== Metabolites in the intestine of juvenile four-finger threadfin (Eleutheronema tetradactylum) on a control diet, HILIC positive mode ==

Juvenile four-finger threadfin were fed a commercial high-protein feed without probiotic for eight weeks in a recirculating seawater system. The fish served as the control group in a trial of the probiotic Bacillus coagulans. Whole intestine was collected and surveyed by untargeted liquid chromatography–mass spectrometry in positive ion mode.

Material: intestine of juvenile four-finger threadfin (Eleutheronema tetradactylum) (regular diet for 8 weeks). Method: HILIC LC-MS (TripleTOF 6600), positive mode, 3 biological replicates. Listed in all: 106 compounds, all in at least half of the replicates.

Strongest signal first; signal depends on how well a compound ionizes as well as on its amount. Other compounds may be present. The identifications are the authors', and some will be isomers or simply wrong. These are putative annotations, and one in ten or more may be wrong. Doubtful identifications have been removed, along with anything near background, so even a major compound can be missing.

1. Hypoxanthine
2. Arginine
3. Nicotinamide
4. Creatine
5. Glycerophosphocholine
6. LPC 18:1
7. Carnitine
8. Phenylalanine
9. CAR 2:0
10. LPC 18:0
11. Histidine
12. Betaine
13. Anserine
14. Thymine
15. PC 16:0_22:6
16. Threonine
17. Methionine
18. Glutamic acid
19. Tyrosine
20. LPC 18:2
21. Lysine
22. Valine
23. PE P-18:0/22:6
24. Cytosine
25. Trimethylamine N-oxide
26. Choline
27. Guanine
28. N6,N6,N6-Trimethyllysine
29. Leu-Pro
30. Lys-Gln
31. CAR 4:0
32. Leu-Leu
33. Ala-Lys
34. Val-Ile
35. CAR 3:0
36. Lys-Val
37. Creatinine
38. CAR 16:0
39. dAMP
40. Lys-Thr
41. Aspartic acid
42. Pro-Phe
43. AMP
44. 5'-Methylthioadenosine
45. Xanthine
46. CAR 18:0
47. Sphingosine
48. Adenosine
49. CAR 18:1
50. Leu-Glu
51. Ile-Thr
52. FA 18:3
53. Val-Gln
54. Palmitoylethanolamide
55. Val-Ala
56. ADP
57. Cytidine 3'-monophosphate
58. Lys-Ile
59. 3-Hydroxyisovalerylcarnitine
60. Lys-Asn
61. CAR 14:0
62. Glucose 6-phosphate
63. SM 34:1;O2
64. CAR 6:0
65. LPE 18:1
66. GMP
67. PE 18:0_22:6
68. Trimethylamine
69. Pro-Hyp
70. Val-Phe
71. Ala-Phe
72. GABA
73. Ala-Pro
74. Leu-Trp
75. 1-Methylhistidine
76. gamma-Glu-Glu
77. Orotic acid
78. CAR 18:2
79. Nicotinic acid
80. Glycerophosphoethanolamine
81. Val-Tyr
82. PC P-18:0/22:6
83. Ser-Phe
84. Tyr-Arg
85. Val-Val
86. N6-Acetyllysine
87. CAR 12:0
88. Thr-Met
89. Met-His
90. CDP-choline
91. Thr-Glu
92. Thr-Trp
93. Val-Glu
94. Glutathione disulfide
95. PE 16:0_18:1
96. Val-Trp
97. Lys-Pro
98. Tyr-Met
99. Urocanic acid
100. Riboflavin
101. CAR 8:0
102. 2-Aminoadipic acid
103. Met-Trp
104. Tyr-Tyr
105. NAD+
106. 4-Acetamidobutanoic acid

Hypoxanthine and arginine lead the list, followed by nicotinamide, creatine and glycerophosphocholine. Carnitine and a series of short- and long-chain acylcarnitines are detected, along with osmolytes and histidine dipeptides common in marine fish, such as betaine, trimethylamine N-oxide and anserine. The whole intestine may carry digesta, so some compounds may come from the feed.